Title: PE P-18:1_22:5

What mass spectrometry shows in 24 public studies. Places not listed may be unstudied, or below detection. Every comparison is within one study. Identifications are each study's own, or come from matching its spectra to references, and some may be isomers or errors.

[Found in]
- coelomic fluid (Azumapecten farreri)	1 study
- HCT116 cells (Homo sapiens)	1 study
- HCCLM3 cells (Homo sapiens)	1 study
- iPSC-derived brain organoids (Homo sapiens)	1 study
- HEC-1-B cells (Homo sapiens)	1 study
- 786-O xenograft tumor (Homo sapiens with Mus musculus)	1 study
- cortical organoids (Homo sapiens)	1 study
- SH-SY5Y cells (Homo sapiens)	1 study
- gingiva (Homo sapiens)	1 study
- meningioma (Homo sapiens)	1 study
- OVCAR-8 cells (Homo sapiens)	1 study
- cerebral cortex (Homo sapiens)	1 study
- SW1990 cells (Homo sapiens)	1 study
- skin wound (Mus musculus)	1 study
- spleen B cells (Mus musculus)	1 study
- skin (Mus musculus)	1 study
- colon (Mus musculus)	1 study
- heart (Mus musculus)	1 study
- brain (Mus musculus)	1 study
- cerebral cortex (Mus musculus)	1 study
- retina (Mus musculus)	1 study
- skeletal muscle satellite cells (Ovis aries)	1 study
- blubber (Tursiops truncatus)	1 study

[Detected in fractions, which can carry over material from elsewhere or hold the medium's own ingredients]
- U251 cells, Golgi apparatus (Homo sapiens)	1 study
- U251 cells, endoplasmic reticulum (Homo sapiens)	1 study
- brain, Golgi apparatus (Homo sapiens)	1 study